Title: HexCer 18:1;O2/16:0

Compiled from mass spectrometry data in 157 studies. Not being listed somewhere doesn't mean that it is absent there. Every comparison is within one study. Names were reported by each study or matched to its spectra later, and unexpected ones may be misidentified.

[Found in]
- blood plasma (Homo sapiens) | 14 studies
- blood serum (Mus musculus) | 14 studies
- blood serum (Homo sapiens) | 11 studies
- liver (Mus musculus) | 11 studies
- feces (Homo sapiens) | 6 studies
- feces (Mus musculus) | 4 studies
- HCT116 cells (Homo sapiens) | 3 studies
- breast milk (Homo sapiens) | 3 studies
- blood plasma (Mus musculus) | 3 studies
- brain (Mus musculus) | 3 studies
- blood serum (Gallus gallus) | 2 studies
- Huh7 cells (Homo sapiens) | 2 studies
- MDA-MB-231 cells (Homo sapiens) | 2 studies
- AGS cells (Homo sapiens) | 2 studies
- tear fluid (Homo sapiens) | 2 studies
- embryonic fibroblasts (Mus musculus) | 2 studies
- cecal contents (Mus musculus) | 2 studies
- colon (Mus musculus) | 2 studies
- gastrocnemius muscle (Mus musculus) | 2 studies
- cerebral cortex (Mus musculus) | 2 studies
- blood serum (Sus scrofa) | 2 studies
- lung (Canis lupus familiaris) | 1 study
- hindgut (Cyprinus carpio) | 1 study
- hindgut (Cyprinus carpio with Aeromonas hydrophila) | 1 study
- intestinal contents (Cyprinus carpio) | 1 study
- kidney marrow (Danio rerio) | 1 study
- feces (Felis catus) | 1 study
- HEK293 cells (Homo sapiens) | 1 study
- blood (Homo sapiens) | 1 study
- HL-60 cells (Homo sapiens) | 1 study
- T47D cells (Homo sapiens) | 1 study
- HEK293T cells (Homo sapiens) | 1 study
- iPSC-derived brain organoids (Homo sapiens) | 1 study
- colorectal tumor (Homo sapiens) | 1 study
- A549 cells (Homo sapiens) | 1 study
- breast cancer xenograft (Homo sapiens with Mus musculus) | 1 study
- breast cancer xenograft (Homo sapiens with Mus musculus with Gallus gallus) | 1 study
- LIM1215 cells (Homo sapiens) | 1 study
- NCI-H460 cells (Homo sapiens) | 1 study
- HEC-1-B cells (Homo sapiens) | 1 study
- skin fibroblasts (Homo sapiens) | 1 study
- seminal plasma (Homo sapiens) | 1 study
- N/TERT-1 cells (Homo sapiens) | 1 study
- 786-O xenograft tumor (Homo sapiens with Mus musculus) | 1 study
- glioma cells (Homo sapiens) | 1 study
- cortical organoids (Homo sapiens) | 1 study
- corneal epithelial cells (Homo sapiens) | 1 study
- corneal epithelial cells (Homo sapiens with Panax notoginseng) | 1 study
- bronchial epithelial lining fluid (Homo sapiens) | 1 study
- sputum (Homo sapiens) | 1 study
- Ramos cells (Homo sapiens) | 1 study
- urine (Homo sapiens) | 1 study
- colorectal cancer organoids (Homo sapiens) | 1 study
- B cells (Homo sapiens) | 1 study
- B cells (Homo sapiens with Human gammaherpesvirus 4) | 1 study
- PC-3M cells (Homo sapiens) | 1 study
- skin (Homo sapiens) | 1 study
- patient-derived xenograft tumor (Homo sapiens with Mus musculus) | 1 study
- breast tumor (Homo sapiens) | 1 study
- meconium (Homo sapiens) | 1 study
- leukocytes (Homo sapiens) | 1 study
- meningioma (Homo sapiens) | 1 study
- MCF-7 cells (Homo sapiens) | 1 study
- glioblastoma xenograft (Homo sapiens with Mus musculus) | 1 study
- OVCAR-8 cells (Homo sapiens) | 1 study
- pancreas (Homo sapiens) | 1 study
- Panc 10.05 cells (Homo sapiens) | 1 study
- breast cancer cell lines (Homo sapiens) | 1 study
- ISE6 cells (Ixodes scapularis) | 1 study
- ISE6 cells (Ixodes scapularis with Anaplasma phagocytophilum) | 1 study
- ISE6 cells (Ixodes scapularis with Borrelia burgdorferi) | 1 study
- ISE6 cells (Ixodes scapularis with Rickettsia buchneri) | 1 study
- EO771 cells (Mus musculus) | 1 study
- sperm (Mus musculus) | 1 study
- group 2 innate lymphoid cells (Mus musculus) | 1 study
- bone marrow-derived osteoclasts (Mus musculus) | 1 study
- BV-2 cells (Mus musculus) | 1 study
- skin wound (Mus musculus) | 1 study
- spleen B cells (Mus musculus) | 1 study
- skin (Mus musculus) | 1 study
- MSIE cells (Mus musculus) | 1 study
- C2C12 cells (Mus musculus) | 1 study
- hepatocytes (Mus musculus) | 1 study
- milk (Mus musculus) | 1 study
- colon contents (Mus musculus) | 1 study
- colon contents (Mus musculus with Toxoplasma gondii) | 1 study
- subcutaneous adipose tissue (Mus musculus) | 1 study
- lung (Mus musculus) | 1 study
- renal proximal tubule cells (Mus musculus) | 1 study
- lens (Mus musculus) | 1 study
- epididymal white adipose tissue (Mus musculus) | 1 study
- skeletal muscle (Mus musculus) | 1 study
- visceral white adipose tissue (Mus musculus) | 1 study
- CD8-positive T cells (Mus musculus) | 1 study
- embryonic stem cells (Mus musculus) | 1 study
- prostate (Mus musculus) | 1 study
- placenta (Mus musculus) | 1 study
- fetal serum (Mus musculus) | 1 study
- kidney (Mus musculus) | 1 study
- bone marrow-derived megakaryocytes (Mus musculus) | 1 study
- striatum (Mus musculus) | 1 study
- heart (Mus musculus) | 1 study
- hippocampus (Mus musculus) | 1 study
- quadriceps muscle (Mus musculus) | 1 study
- alveolar macrophages (Mus musculus) | 1 study
- blood serum (Rattus norvegicus) | 1 study
- oocytes (Sus scrofa) | 1 study
- abdominal subcutaneous adipose tissue (Sus scrofa) | 1 study
- perivascular adipose tissue (Sus scrofa) | 1 study
- bone marrow adipose tissue (Sus scrofa) | 1 study
- mesenteric adipose tissue (Sus scrofa) | 1 study
- epicardial adipose tissue (Sus scrofa) | 1 study
- omental adipose tissue (Sus scrofa) | 1 study
- subcutaneous adipose tissue (Sus scrofa) | 1 study
- intermuscular adipose tissue (Sus scrofa) | 1 study
- mammary adipose tissue (Sus scrofa) | 1 study
- pericardial adipose tissue (Sus scrofa) | 1 study
- perirenal adipose tissue (Sus scrofa) | 1 study
- spleen-associated adipose tissue (Sus scrofa) | 1 study
- liver (Sus scrofa) | 1 study
- blubber (Tursiops truncatus) | 1 study
- supragingival dental plaque (microbial community with Homo sapiens) | 1 study

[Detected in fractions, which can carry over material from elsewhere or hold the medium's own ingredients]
- Huh7 cells, Golgi apparatus (Homo sapiens) | 1 study
- BV-2 cells, culture medium (Mus musculus) | 1 study

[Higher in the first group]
- human AGS gastric carcinoma cells | C6-ceramide vs DMSO, uninfected cells | 28x (n=3)
- human AGS gastric carcinoma cells | C6-ceramide vs DMSO, EBV-infected cells | 25x (n=3)
- osteoclasts differentiated with RANKL from mouse bone marrow-derived macrophages | Darapladib vs no inhibitor, both during 5 days of RANKL-induced osteoclast differentiation | 1.9x (n=5)
- splenic CD8+ T cells from 8-week-old C57BL/6J mice, cultured in vitro | 12 h activation vs naive (0 h) | 1.8x (n=3)
- splenic CD8+ T cells from 8-week-old C57BL/6J mice, cultured in vitro | 24 h activation vs naive (0 h) | 3.6x (n=3)
- splenic CD8+ T cells from 8-week-old C57BL/6J mice, cultured in vitro | 48 h activation vs naive (0 h) | 6.9x (n=3)
- splenic CD8+ T cells from 8-week-old C57BL/6J mice, cultured in vitro | 96 h after activation vs naive (0 h) | 5.6x (n=3)
- gastrocnemius muscle of aged mice | CM-NTU-Ce therapy vs PBS | 4.3x (n=4)
- human Huh7 hepatoma cells | SGMS1 knockout vs wild type | 1.6x (n=6)
- Golgi fractions isolated from human Huh7 hepatoma cells | SGMS1 knockout vs wild type | 3.7x (n=5)
- kidneys of male C57BL/6J mice | ischemia-reperfusion injury (45 days) vs uninjured, aged mice | 4.5x (n=3)
- kidneys of male C57BL/6J mice | aged (12 months) vs young (8 weeks), both after ischemia-reperfusion injury | 1.8x (n=3)
- liver of male ICR mice | tetracycline vs saline | 1.7x (n=7)
- liver of mice | female vs male, both XY sex chromosomes | 2.2x (n=11)
- liver of mice | female vs male, both XX sex chromosomes | 2.2x (n=10)
- lung of female ApoE-/- mice | cigarette smoke vs filtered air, 3 months | 1.6x (n=9)
- lung of female ApoE-/- mice | cigarette smoke vs filtered air, 6 months | 1.6x (n=9)
- skin biopsies from the lower leg of older human adults | acute wound edge day 1 vs unwounded skin | 1.7x (n=13)
- skin biopsies from the lower leg of older human adults | acute wound edge day 7 vs unwounded skin | 3.1x (n=13)
- skin biopsies from the lower leg of older human adults | chronic venous ulcer edge vs unwounded skin | 3.1x (n=9)
- abdominal subcutaneous adipose tissue of C57BL/6J mice | beinaglutide vs vehicle (7 weeks), both on a high-fat diet | 9.8x (n=6)
- donor T follicular helper cells sorted from spleens of mouse recipients 8 days after LCMV infection | Acaca deficiency vs control, day 8 after LCMV infection | 1.7x (n=4)

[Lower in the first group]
- human AGS gastric carcinoma cells | Epstein-Barr virus infected vs uninfected, both untreated | 2.3x (n=3)
- blood plasma of male BALB/c mice with experimental autoimmune myocarditis | day 21 vs day 10 of experimental autoimmune myocarditis, vehicle-treated | 3.9x (n=6)
- EDTA blood plasma of adults | transplant recipients at acute GvHD onset vs healthy sibling donors | 2.4x (n=12)
- blood serum of 87-week-old female C57BL/6J mice | calorie restriction (fasted overnight) vs ad libitum feeding (not fasted) | 2x (n=8)
- blood serum of 87-week-old female C57BL/6J mice | calorie restriction in two meals (fasted overnight) vs ad libitum feeding (not fasted) | 1.5x (n=8)
- SV40 large T-immortalized mouse embryonic fibroblasts | TOFA (8 h) vs DMSO | 1.6x (n=3)
- SV40 large T-immortalized mouse embryonic fibroblasts | TOFA plus erastin vs erastin alone (8 h) | 1.7x (n=3)
- human HCT116 colorectal cancer cells | ECI2 overexpression vs negative control vector | 2.5x (n=3)
- liver of C57BL/6 mice | postnatal day 56 vs postnatal day 21, vehicle-treated | 1.5x (n=6)
- immortalized mouse small intestinal epithelial (MSIE) cells | 2 mM butyrate (2 days) vs untreated | 2x (n=4)